== Metabolite changes in 'Tiegun' Chinese yam (Dioscorea polystachya) tubers at 120 versus 90 days after planting ==

This page compares field-grown 'Tiegun' Chinese yam (Dioscorea polystachya) tubers harvested 120 days after planting with those harvested at 90 days. Over this period the tubers are still growing. The middle and lower parts of the tubers were extracted in methanol-water and profiled by reversed-phase LC-MS in positive ion mode. The study asks how flavonoids and other bioactive compounds accumulate during tuber development.

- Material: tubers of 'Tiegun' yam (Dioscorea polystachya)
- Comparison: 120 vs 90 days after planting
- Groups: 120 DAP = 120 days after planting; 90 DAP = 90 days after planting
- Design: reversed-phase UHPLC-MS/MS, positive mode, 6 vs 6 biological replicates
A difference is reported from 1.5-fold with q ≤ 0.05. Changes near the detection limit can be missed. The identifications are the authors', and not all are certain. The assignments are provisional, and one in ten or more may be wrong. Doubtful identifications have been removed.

Of 56 compounds compared, 15 were higher and 15 lower in “120 DAP” than in “90 DAP”.

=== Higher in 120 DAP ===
compound,fold,replicates agreeing
Procyanidin B2,73-fold,6/6
Ile-Ala,8.3-fold,6/6
LPC 18:3,6.4-fold,6/6
LPC 16:1,5.2-fold,6/6
Epicatechin,4.5-fold,6/6
MG 18:1,3.7-fold,6/6
LPC 16:0,3.7-fold,6/6
LPC 18:2,3.4-fold,6/6
Ala-Pro,2.9-fold,5/6
LPC 18:1,2.7-fold,6/6
Nicotinamide,2.2-fold,6/6
LPE 18:2,2.1-fold,6/6
N-Acetylglutamic acid,1.9-fold,6/6
Aspartic acid,1.7-fold,6/6
Pyroglutamic acid,1.5-fold,6/6

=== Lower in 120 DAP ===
name,fold,replicates agreeing
Pyridoxal,8.7-fold,6/6
9-OxoODE,4.7-fold,6/6
MG 16:0,4-fold,6/6
N-p-Coumaroyltyramine,2.9-fold,6/6
Tyramine,2.8-fold,6/6
Tyrosine,2.7-fold,6/6
Phenylalanine,2.6-fold,6/6
Deoxyadenosine,2.5-fold,6/6
LPG 16:0,2.1-fold,5/6
Methionine,2.1-fold,6/6
Glycerophosphocholine,1.8-fold,6/6
Xanthine,1.8-fold,6/6
Histidine,1.8-fold,6/6
Isoleucine,1.8-fold,6/6
"9,10-DiHOME",1.5-fold,6/6

The flavan-3-ols procyanidin B2 and epicatechin rise, as do several lysophosphatidylcholines. Pyridoxal falls most, and tyramine, N-p-coumaroyltyramine and the aromatic amino acids tyrosine and phenylalanine also decline. Harvest date differs between the two groups, so seasonal conditions change along with tuber age.